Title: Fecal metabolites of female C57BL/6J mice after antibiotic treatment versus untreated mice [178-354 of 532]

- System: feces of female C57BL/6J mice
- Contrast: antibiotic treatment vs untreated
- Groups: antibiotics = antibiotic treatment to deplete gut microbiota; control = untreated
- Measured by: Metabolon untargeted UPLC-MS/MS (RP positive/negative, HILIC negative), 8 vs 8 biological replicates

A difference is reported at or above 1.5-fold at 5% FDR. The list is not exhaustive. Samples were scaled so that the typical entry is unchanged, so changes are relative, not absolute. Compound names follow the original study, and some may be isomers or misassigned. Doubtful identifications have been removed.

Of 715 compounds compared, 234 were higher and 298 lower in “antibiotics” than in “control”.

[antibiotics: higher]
{"metabolite": "PE 18:0_20:4", "fold change": "14-fold", "replicates agreeing": "8/8"}
{"metabolite": "Orotidine", "fold change": "13-fold", "replicates agreeing": "8/8"}
{"metabolite": "Inosine", "fold change": "13-fold", "replicates agreeing": "8/8"}
{"metabolite": "Sucrose", "fold change": "12-fold", "replicates agreeing": "8/8"}
{"metabolite": "N1-Methyl-2-pyridone-5-carboxamide", "fold change": "12-fold", "replicates agreeing": "8/8"}
{"metabolite": "Argininosuccinic acid", "fold change": "12-fold", "replicates agreeing": "8/8"}
{"metabolite": "Succinyladenosine", "fold change": "11-fold", "replicates agreeing": "8/8"}
{"metabolite": "epsilon-(gamma-Glutamyl)lysine", "fold change": "11-fold", "replicates agreeing": "8/8"}
{"metabolite": "CAR 5:0;DC", "fold change": "11-fold", "replicates agreeing": "8/8"}
{"metabolite": "5-Methyl-2'-deoxycytidine", "fold change": "11-fold", "replicates agreeing": "8/8"}
{"metabolite": "LPC 16:1 (tentative)", "fold change": "10-fold", "replicates agreeing": "8/8"}
{"metabolite": "CAR 14:0", "fold change": "9.6-fold", "replicates agreeing": "8/8"}
{"metabolite": "Deoxycytidine", "fold change": "9.4-fold", "replicates agreeing": "8/8"}
{"metabolite": "Chrysoeriol", "fold change": "9.3-fold", "replicates agreeing": "8/8"}
{"metabolite": "2'-O-Methyluridine", "fold change": "9.2-fold", "replicates agreeing": "8/8"}
{"metabolite": "S-Sulfocysteine", "fold change": "9.2-fold", "replicates agreeing": "8/8"}
{"metabolite": "5'-Methylthioadenosine", "fold change": "8.1-fold", "replicates agreeing": "8/8"}
{"metabolite": "Thiamine", "fold change": "7.7-fold", "replicates agreeing": "8/8"}
{"metabolite": "PS 18:0_18:1", "fold change": "7.4-fold", "replicates agreeing": "8/8"}
{"metabolite": "Fructoselysine", "fold change": "6.7-fold", "replicates agreeing": "8/8"}
{"metabolite": "PE 18:0_18:1", "fold change": "6.7-fold", "replicates agreeing": "8/8"}
{"metabolite": "Xanthosine", "fold change": "6.6-fold", "replicates agreeing": "8/8"}
{"metabolite": "Shikimic acid", "fold change": "6.6-fold", "replicates agreeing": "8/8"}
{"metabolite": "N6-Carboxymethyllysine", "fold change": "6.3-fold", "replicates agreeing": "8/8"}
{"metabolite": "CAR 18:2 (tentative)", "fold change": "6.2-fold", "replicates agreeing": "8/8"}
{"metabolite": "Argininic acid (tentative)", "fold change": "6-fold", "replicates agreeing": "8/8"}
{"metabolite": "PC 18:0_20:4", "fold change": "6-fold", "replicates agreeing": "8/8"}
{"metabolite": "N1-Methyl-4-pyridone-3-carboxamide", "fold change": "6-fold", "replicates agreeing": "8/8"}
{"metabolite": "Fucose", "fold change": "5.9-fold", "replicates agreeing": "8/8"}
{"metabolite": "CAR 18:3 (tentative)", "fold change": "5.6-fold", "replicates agreeing": "8/8"}
{"metabolite": "CAR 2:0", "fold change": "5.6-fold", "replicates agreeing": "8/8"}
{"metabolite": "LPC 16:0 (tentative)", "fold change": "5.5-fold", "replicates agreeing": "8/8"}
{"metabolite": "PC 18:0_18:2 (tentative)", "fold change": "5.4-fold", "replicates agreeing": "8/8"}
{"metabolite": "DGMG 18:2 (tentative)", "fold change": "5.2-fold", "replicates agreeing": "8/8"}
{"metabolite": "Cystathionine", "fold change": "5.1-fold", "replicates agreeing": "8/8"}
{"metabolite": "Uric acid", "fold change": "5-fold", "replicates agreeing": "8/8"}
{"metabolite": "PE P-18:0/20:4 (tentative)", "fold change": "4.9-fold", "replicates agreeing": "8/8"}
{"metabolite": "Creatine", "fold change": "4.9-fold", "replicates agreeing": "8/8"}
{"metabolite": "PC 16:0_20:4", "fold change": "4.8-fold", "replicates agreeing": "8/8"}
{"metabolite": "LPC 16:0", "fold change": "4.8-fold", "replicates agreeing": "8/8"}
{"metabolite": "PC 16:0_22:6", "fold change": "4.7-fold", "replicates agreeing": "8/8"}
{"metabolite": "N-Acetylmethionine", "fold change": "4.7-fold", "replicates agreeing": "8/8"}
{"metabolite": "Anserine", "fold change": "4.6-fold", "replicates agreeing": "8/8"}
{"metabolite": "Chiro-inositol", "fold change": "4.5-fold", "replicates agreeing": "8/8"}
{"metabolite": "PC 16:0_18:0", "fold change": "4.4-fold", "replicates agreeing": "8/8"}
{"metabolite": "MG 20:4", "fold change": "4.3-fold", "replicates agreeing": "8/8"}
{"metabolite": "PI 16:0_18:1 (tentative)", "fold change": "4.3-fold", "replicates agreeing": "8/8"}
{"metabolite": "Trigonelline", "fold change": "4.3-fold", "replicates agreeing": "8/8"}
{"metabolite": "Trp-Gly", "fold change": "4.3-fold", "replicates agreeing": "8/8"}
{"metabolite": "Cys-Gly", "fold change": "4.2-fold", "replicates agreeing": "8/8"}
{"metabolite": "PC 16:0_16:1 (tentative)", "fold change": "4.1-fold", "replicates agreeing": "8/8"}
{"metabolite": "Betaine", "fold change": "4.1-fold", "replicates agreeing": "8/8"}
{"metabolite": "PC 16:0_18:1", "fold change": "4.1-fold", "replicates agreeing": "8/8"}
{"metabolite": "LPE 18:0 (tentative)", "fold change": "3.9-fold", "replicates agreeing": "8/8"}
{"metabolite": "gamma-CEHC glucuronide (tentative)", "fold change": "3.9-fold", "replicates agreeing": "8/8"}
{"metabolite": "PE 18:0_18:2 (tentative)", "fold change": "3.9-fold", "replicates agreeing": "8/8"}
{"metabolite": "PE P-16:0/20:4 (tentative)", "fold change": "3.9-fold", "replicates agreeing": "8/8"}
{"metabolite": "PC 18:0_18:1", "fold change": "3.8-fold", "replicates agreeing": "8/8"}
{"metabolite": "N-Acetyl-1-methylhistidine (tentative)", "fold change": "3.7-fold", "replicates agreeing": "8/8"}
{"metabolite": "CAR 16:1 (tentative)", "fold change": "3.7-fold", "replicates agreeing": "8/8"}
{"metabolite": "Nicotinic acid riboside", "fold change": "3.6-fold", "replicates agreeing": "8/8"}
{"metabolite": "PI 16:0_18:2", "fold change": "3.6-fold", "replicates agreeing": "8/8"}
{"metabolite": "Choline", "fold change": "3.5-fold", "replicates agreeing": "8/8"}
{"metabolite": "LPC 18:1", "fold change": "3.5-fold", "replicates agreeing": "8/8"}
{"metabolite": "Glycerophosphoserine (tentative)", "fold change": "3.5-fold", "replicates agreeing": "8/8"}
{"metabolite": "Carnitine", "fold change": "3.5-fold", "replicates agreeing": "8/8"}
{"metabolite": "Sedoheptulose", "fold change": "3.4-fold", "replicates agreeing": "8/8"}
{"metabolite": "N-Acetylglucosaminylasparagine", "fold change": "3.3-fold", "replicates agreeing": "8/8"}
{"metabolite": "Pro-Gly", "fold change": "3.3-fold", "replicates agreeing": "8/8"}
{"metabolite": "Phe-Ala", "fold change": "3.3-fold", "replicates agreeing": "8/8"}
{"metabolite": "Erythronic acid (tentative)", "fold change": "3.2-fold", "replicates agreeing": "7/7"}
{"metabolite": "Cysteinesulfinic acid", "fold change": "3.2-fold", "replicates agreeing": "8/8"}
{"metabolite": "DGDG 16:0_18:2 (tentative)", "fold change": "3.2-fold", "replicates agreeing": "8/8"}
{"metabolite": "N6,N6,N6-Trimethyllysine", "fold change": "3.2-fold", "replicates agreeing": "8/8"}
{"metabolite": "LPC 18:2", "fold change": "3.2-fold", "replicates agreeing": "8/8"}

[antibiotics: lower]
{"metabolite": "Hypoxanthine", "fold change": "14-fold", "replicates agreeing": "8/8"}
{"metabolite": "MG 20:5 (tentative)", "fold change": "13-fold", "replicates agreeing": "8/8"}
{"metabolite": "2-Hydroxypalmitic acid", "fold change": "12-fold", "replicates agreeing": "8/8"}
{"metabolite": "Mead acid", "fold change": "12-fold", "replicates agreeing": "8/8"}
{"metabolite": "Pantetheine", "fold change": "12-fold", "replicates agreeing": "4/4"}
{"metabolite": "2-Aminophenol", "fold change": "12-fold", "replicates agreeing": "8/8"}
{"metabolite": "Guanine", "fold change": "11-fold", "replicates agreeing": "8/8"}
{"metabolite": "Dimethylglycine", "fold change": "11-fold", "replicates agreeing": "8/8"}
{"metabolite": "Undecanedioic acid", "fold change": "11-fold", "replicates agreeing": "7/7"}
{"metabolite": "Piperidine", "fold change": "11-fold", "replicates agreeing": "4/4"}
{"metabolite": "Pantothenic acid", "fold change": "11-fold", "replicates agreeing": "8/8"}
{"metabolite": "Imidazolepropionic acid", "fold change": "10-fold", "replicates agreeing": "8/8"}
{"metabolite": "beta-Alanine", "fold change": "10-fold", "replicates agreeing": "8/8"}
{"metabolite": "3-Hydroxyisovalerylcarnitine", "fold change": "9.9-fold", "replicates agreeing": "8/8"}
{"metabolite": "2-Hydroxy-3-methylbutyric acid", "fold change": "9.5-fold", "replicates agreeing": "3/3"}
{"metabolite": "5-Aminovaleric acid betaine", "fold change": "9.2-fold", "replicates agreeing": "8/8"}
{"metabolite": "N2-Acetylornithine", "fold change": "9-fold", "replicates agreeing": "8/8"}
{"metabolite": "Riboflavin", "fold change": "8.4-fold", "replicates agreeing": "8/8"}
{"metabolite": "N1,N8-Diacetylspermidine (tentative)", "fold change": "8.3-fold", "replicates agreeing": "8/8"}
{"metabolite": "Pyridoxal", "fold change": "8.3-fold", "replicates agreeing": "8/8"}
{"metabolite": "Suberic acid", "fold change": "8.2-fold", "replicates agreeing": "8/8"}
{"metabolite": "Mevalonic acid", "fold change": "8.1-fold", "replicates agreeing": "8/8"}
{"metabolite": "N-Oleoyl taurine", "fold change": "8-fold", "replicates agreeing": "7/7"}
{"metabolite": "Citrulline", "fold change": "7.7-fold", "replicates agreeing": "8/8"}
{"metabolite": "Indole-3-carboxaldehyde", "fold change": "7.6-fold", "replicates agreeing": "8/8"}
{"metabolite": "2-Hydroxystearic acid", "fold change": "7.6-fold", "replicates agreeing": "8/8"}
{"metabolite": "Octadecenedioic acid", "fold change": "7.6-fold", "replicates agreeing": "8/8"}
{"metabolite": "N,N-Dimethyl-5-aminovaleric acid", "fold change": "7.4-fold", "replicates agreeing": "8/8"}
{"metabolite": "Cysteic acid", "fold change": "7.4-fold", "replicates agreeing": "8/8"}
{"metabolite": "FA 20:2", "fold change": "7.2-fold", "replicates agreeing": "8/8"}
{"metabolite": "2-Methylcitric acid or Homocitric acid", "fold change": "7.1-fold", "replicates agreeing": "4/4"}
{"metabolite": "2-Hydroxyoleic acid", "fold change": "7-fold", "replicates agreeing": "3/3"}
{"metabolite": "2-Hydroxyeicosanoic acid (tentative)", "fold change": "6.8-fold", "replicates agreeing": "8/8"}
{"metabolite": "Homocitrulline", "fold change": "6.5-fold", "replicates agreeing": "7/7"}
{"metabolite": "Hippuric acid", "fold change": "6.5-fold", "replicates agreeing": "6/6"}
{"metabolite": "Pyridoxamine", "fold change": "6.5-fold", "replicates agreeing": "8/8"}
{"metabolite": "Imidazolelactic acid", "fold change": "6.5-fold", "replicates agreeing": "8/8"}
{"metabolite": "FA 22:5", "fold change": "6.4-fold", "replicates agreeing": "8/8"}
{"metabolite": "2-Hydroxyadipic acid", "fold change": "6.3-fold", "replicates agreeing": "8/8"}
{"metabolite": "Lactobacillic acid", "fold change": "6.3-fold", "replicates agreeing": "8/8"}
{"metabolite": "LPG 18:0", "fold change": "6.3-fold", "replicates agreeing": "8/8"}
{"metabolite": "5-Hydroxyindoleacetic acid", "fold change": "6.2-fold", "replicates agreeing": "8/8"}
{"metabolite": "Oxindole", "fold change": "6.2-fold", "replicates agreeing": "8/8"}
{"metabolite": "Azelaic acid", "fold change": "6.2-fold", "replicates agreeing": "8/8"}
{"metabolite": "Tyramine", "fold change": "6.2-fold", "replicates agreeing": "7/7"}
{"metabolite": "3-Ureidopropionic acid", "fold change": "6-fold", "replicates agreeing": "8/8"}
{"metabolite": "Serotonin", "fold change": "5.7-fold", "replicates agreeing": "5/5"}
{"metabolite": "FA 20:3", "fold change": "5.6-fold", "replicates agreeing": "8/8"}
{"metabolite": "Pyridoxine", "fold change": "5.4-fold", "replicates agreeing": "6/6"}
{"metabolite": "N6-Acetyllysine", "fold change": "5.3-fold", "replicates agreeing": "8/8"}
{"metabolite": "3-Hydroxybehenic acid (tentative)", "fold change": "5.1-fold", "replicates agreeing": "2/2"}
{"metabolite": "Ferulic acid", "fold change": "5.1-fold", "replicates agreeing": "8/8"}
{"metabolite": "Acetylglycine", "fold change": "5.1-fold", "replicates agreeing": "6/6"}
{"metabolite": "Val-Leu", "fold change": "4.9-fold", "replicates agreeing": "8/8"}
{"metabolite": "4-Pyridoxic acid", "fold change": "4.9-fold", "replicates agreeing": "8/8"}
{"metabolite": "p-Cresol sulfate", "fold change": "4.8-fold", "replicates agreeing": "2/2"}
{"metabolite": "Lactic acid", "fold change": "4.7-fold", "replicates agreeing": "8/8"}
{"metabolite": "Sphinganine", "fold change": "4.7-fold", "replicates agreeing": "8/8"}
{"metabolite": "Sulfate (tentative)", "fold change": "4.7-fold", "replicates agreeing": "8/8"}
{"metabolite": "2,4-Dihydroxybutanoic acid", "fold change": "4.6-fold", "replicates agreeing": "8/8"}
{"metabolite": "Hexadecanedioic acid", "fold change": "4.6-fold", "replicates agreeing": "8/8"}
{"metabolite": "Sphingadienine", "fold change": "4.5-fold", "replicates agreeing": "8/8"}
{"metabolite": "Stearoyl ethanolamide", "fold change": "4.5-fold", "replicates agreeing": "8/8"}
{"metabolite": "Tryptamine", "fold change": "4.4-fold", "replicates agreeing": "8/8"}
{"metabolite": "2-Hydroxybehenic acid", "fold change": "4.4-fold", "replicates agreeing": "8/8"}
{"metabolite": "3-Hydroxy-3-methylglutaric acid", "fold change": "4.3-fold", "replicates agreeing": "8/8"}
{"metabolite": "Bilirubin (tentative)", "fold change": "4.3-fold", "replicates agreeing": "8/8"}
{"metabolite": "Cer t18:0/18:0 (tentative)", "fold change": "4.3-fold", "replicates agreeing": "7/7"}
{"metabolite": "N-Formylanthranilic acid", "fold change": "4.3-fold", "replicates agreeing": "8/8"}
{"metabolite": "gamma-Glu-Ala", "fold change": "4.2-fold", "replicates agreeing": "7/7"}
{"metabolite": "Heptadecanedioic acid", "fold change": "4.2-fold", "replicates agreeing": "3/3"}
{"metabolite": "Cer 17:1;O2/16:0 (tentative)", "fold change": "4-fold", "replicates agreeing": "4/4"}
{"metabolite": "FA 24:6", "fold change": "4-fold", "replicates agreeing": "3/3"}
{"metabolite": "Chenodeoxycholic acid sulfate", "fold change": "4-fold", "replicates agreeing": "5/5"}
{"metabolite": "Ornithine", "fold change": "4-fold", "replicates agreeing": "8/8"}

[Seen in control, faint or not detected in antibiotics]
{"metabolite": "MG 15:0", "replicates detected": "8/8"}
{"metabolite": "3-Methylglutaric acid or 2-Methylglutaric acid", "replicates detected": "7/8"}
{"metabolite": "Glucose 6-phosphate", "replicates detected": "8/8"}
{"metabolite": "Biotin", "replicates detected": "8/8"}
{"metabolite": "Pimelic acid", "replicates detected": "8/8"}
{"metabolite": "Pterin", "replicates detected": "8/8"}
{"metabolite": "Urobilin", "replicates detected": "8/8"}
{"metabolite": "Ethyl alpha-glucopyranoside", "replicates detected": "8/8"}
{"metabolite": "N1,N12-Diacetylspermine", "replicates detected": "8/8"}
{"metabolite": "3beta-Hydroxy-5-cholenoic acid", "replicates detected": "8/8"}
{"metabolite": "Dimethylmalonic acid", "replicates detected": "8/8"}
{"metabolite": "2-Hydroxy-4-(methylthio)butanoic acid", "replicates detected": "8/8"}
{"metabolite": "2-Hydroxybutyric acid or 2-Hydroxyisobutyric acid", "replicates detected": "8/8"}
{"metabolite": "Phenylacetic acid", "replicates detected": "8/8"}
{"metabolite": "3'-GMP", "replicates detected": "8/8"}
{"metabolite": "Dihydroferulic acid", "replicates detected": "8/8"}
{"metabolite": "Lignoceroyl ethanolamide (tentative)", "replicates detected": "7/8"}
{"metabolite": "Adenylyl(3'-5')cytidine", "replicates detected": "8/8"}
{"metabolite": "Adenylylguanosine (tentative)", "replicates detected": "8/8"}
{"metabolite": "Lithocholic acid sulfate", "replicates detected": "7/8"}
{"metabolite": "2',3'-Cyclic GMP", "replicates detected": "8/8"}
{"metabolite": "4-Hydroxyphenylacetic acid", "replicates detected": "8/8"}
{"metabolite": "FA 16:1;DC (tentative)", "replicates detected": "7/8"}
{"metabolite": "D-Urobilin", "replicates detected": "8/8"}
{"metabolite": "FAD", "replicates detected": "8/8"}
{"metabolite": "2',3'-Cyclic UMP", "replicates detected": "8/8"}
{"metabolite": "5alpha-Pregnane-3beta,20alpha-diol monosulfate", "replicates detected": "8/8"}